**Conditioned medium of Limosilactobacillus fermentum M5e grown with or without added uric acid (positive-ion LC-MS)**

Limosilactobacillus fermentum M5e, a faecal isolate proposed as a probiotic against hyperuricemia, was grown anaerobically for 48 hours in MRS broth either supplemented with 6400 µmol/L uric acid or unsupplemented. The spent culture medium was compared by untargeted LC-MS in positive-ion mode. Uric acid is the end product of purine catabolism in humans, and bacteria that degrade it may use it as a nitrogen source.

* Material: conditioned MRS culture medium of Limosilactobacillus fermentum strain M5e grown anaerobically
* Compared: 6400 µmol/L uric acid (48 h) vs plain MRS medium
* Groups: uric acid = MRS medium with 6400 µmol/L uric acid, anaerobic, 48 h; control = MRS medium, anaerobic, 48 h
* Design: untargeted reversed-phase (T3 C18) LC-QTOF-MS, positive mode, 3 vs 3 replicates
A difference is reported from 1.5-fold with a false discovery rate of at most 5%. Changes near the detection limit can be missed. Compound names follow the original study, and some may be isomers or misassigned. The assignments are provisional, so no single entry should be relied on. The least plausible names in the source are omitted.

Of 126 compounds tested, 3 were higher and 15 lower in “uric acid” than in “control”.

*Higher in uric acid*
Name	Fold	q
Uric acid	2.7×	0.006
Val-Pro	1.7×	0.001
Desaminotyrosine	1.5×	0.02

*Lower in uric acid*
Name	Fold	q
Trp-Glu	7.2×	0.05
Val-Leu or Val-Ile	6.2×	0.0002
Thr-Phe or Phe-Thr	5.3×	0.006
Nicotinamide	4.9×	0.01
Phe-Glu	4×	0.002
Tyr-Leu	2.9×	0.005
5'-Methylthioadenosine	2.8×	0.005
Deoxyadenosine	2.5×	0.003
Methionine sulfoxide	2.5×	0.005
Phe-Val	2.4×	0.006
2'-Deoxyinosine	2.2×	0.009
Creatinine	2×	0.01
Arg-Ala	1.6×	0.01
Pro-Phe	1.6×	0.01
Phe-Gly	1.5×	0.006

Uric acid itself is higher in the supplemented medium, as expected from the addition. Most other differences are decreases, chiefly in dipeptides and in purine nucleosides such as 5'-methylthioadenosine, deoxyadenosine and 2'-deoxyinosine, along with nicotinamide.